Metabolites of tobacco and soybean rhizosphere soil from intercropped and monoculture fields (LC-MS, negative ion mode)

Rhizosphere soil was collected at harvest maturity from tobacco (Nicotiana tabacum) and soybean (Glycine max) in a tobacco–soybean intercropping field and from tobacco grown alone. Intercropping with soybean is studied as a way to reduce Fusarium root rot of tobacco by changing soil microbes and chemistry. Soil extracts were profiled by untargeted reverse-phase LC-MS in negative ion mode, and the samples here are considered together.

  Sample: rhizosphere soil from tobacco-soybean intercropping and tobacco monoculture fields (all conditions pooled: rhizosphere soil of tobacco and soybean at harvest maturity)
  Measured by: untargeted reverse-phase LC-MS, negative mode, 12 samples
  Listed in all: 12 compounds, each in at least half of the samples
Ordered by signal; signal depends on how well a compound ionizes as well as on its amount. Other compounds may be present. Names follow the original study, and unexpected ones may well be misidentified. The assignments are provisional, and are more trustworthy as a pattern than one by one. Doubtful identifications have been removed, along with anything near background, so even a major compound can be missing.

| rank | molecule |
| --- | --- |
| 1 | Linolenic acid |
| 2 | Stearic acid |
| 3 | Pyroglutamic acid |
| 4 | Galactose |
| 5 | 4-Hydroxybenzaldehyde |
| 6 | Malic acid |
| 7 | Citric acid |
| 8 | Formononetin |
| 9 | Glutamic acid |
| 10 | Adenine |
| 11 | Aspartic acid |
| 12 | Gluconic acid |

The list is led by the fatty acids linolenic and stearic acid, with organic acids such as malic and citric acid, sugars and sugar acids, and amino acids further down, as expected from root exudates and decaying plant material. Formononetin, an isoflavone made by legumes such as soybean, is also detected. Signal intensities in untargeted LC-MS depend strongly on how well each compound ionizes, so the order is only a rough guide to relative amounts. The samples were collected two per replicate plot, so they are not all independent replicates.